**Lipids of human PANC-1 pancreatic cancer cells, negative-ion mode**

Untreated PANC-1 cells, a human pancreatic ductal adenocarcinoma line, were scraped, and their lipids were extracted with dichloromethane and methanol. The extracts were profiled by C30 reverse-phase liquid chromatography with negative-mode electrospray mass spectrometry. This mode favours anionic and ethanolamine phospholipids such as PE, PI, PS and PA, as well as free fatty acids.

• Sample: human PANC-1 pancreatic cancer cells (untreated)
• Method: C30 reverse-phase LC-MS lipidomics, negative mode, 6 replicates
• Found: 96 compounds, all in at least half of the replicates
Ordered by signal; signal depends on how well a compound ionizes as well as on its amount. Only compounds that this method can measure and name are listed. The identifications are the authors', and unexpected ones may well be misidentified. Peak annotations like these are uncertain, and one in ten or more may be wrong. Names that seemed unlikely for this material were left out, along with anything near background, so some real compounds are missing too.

rank	compound
1	PE 18:1_18:1
2	PE O-16:1_20:4
3	PC 18:1_18:1
4	PE O-16:1_18:1
5	PE 18:0_18:1
6	PE 16:1_18:1
7	PE O-18:1_20:4
8	PE O-16:1_22:6
9	PE 18:0_22:6
10	PE O-18:1_22:6
11	PE O-16:1_22:5
12	PE 18:1_22:6
13	PI 18:1_20:4
14	PE 16:0_18:1
15	PC 16:1_18:1
16	PS 18:0_18:1
17	PE 18:1_18:2
18	PE 18:0_20:4
19	PE 16:0_16:1
20	PC 16:0_18:0
21	PS 18:1_18:1
22	PC 14:0_18:1
23	PI 18:1_20:3
24	Stearic acid
25	PS 18:0_22:6
26	PC 18:1_18:2
27	PE 16:0_20:4
28	PC 16:1_16:1
29	PE O-18:1_22:5
30	PE 18:1_20:3
31	PE 18:0_22:5
32	PI 18:0_20:3
33	PA 18:1_18:1
34	PE 16:0_22:6
35	PS 18:1_20:4
36	FA 18:1
37	PC 18:1_20:4
38	PS 18:0_22:5
39	PA 16:0_18:1
40	Palmitic acid
41	PE 18:0_22:4
42	PS 18:0_20:3
43	PA 18:0_20:3
44	PS 16:0_18:1
45	PE O-18:0_20:4
46	PA 16:0_16:0
47	PE 18:1_20:4
48	PE 18:0_20:3
49	FA 20:1
50	PC 18:0_20:4
51	PC 16:1_18:2
52	PA 16:0_18:0
53	PA 16:1_18:1
54	FA 24:1
55	PC 18:0_20:3
56	Myristic acid
57	PE O-18:1_20:3
58	PE O-16:0_18:1
59	PI 16:0_16:0
60	PE 16:0_22:5
61	Heptadecanoic acid
62	PE O-16:0_22:4
63	FA 20:2
64	PC 18:2_18:2
65	PA 18:1_18:2
66	PC 18:1_22:5
67	Pentadecanoic acid
68	Lignoceric acid
69	Arachidic acid
70	FA 20:5
71	LPG 18:1
72	PE O-18:0_22:4
73	LPI 18:0
74	PC 18:2_20:4
75	PC 18:0_22:4
76	Behenic acid
77	PA 18:0_20:4
78	FA 16:1
79	FA 18:2
80	FA 22:4
81	LPS 18:0
82	LPI 18:1
83	FA 22:5
84	FA 20:3
85	LPS 18:1
86	PA 16:0_20:4
87	LPG 16:0
88	LPA 16:0
89	FA 22:6
90	LPI 16:0
91	LPG 18:0
92	LPI 20:4
93	FA 20:4
94	LPA 18:0
95	LPI 20:3
96	LPI 18:2

Phosphatidylethanolamines lead the list, both diacyl species such as PE 18:1_18:1 and ether-linked species carrying arachidonate or docosahexaenoate. Free fatty acids and lysophospholipids sit lower down. Ion intensity depends strongly on lipid class and ionization, so ranks across classes do not reflect relative amounts.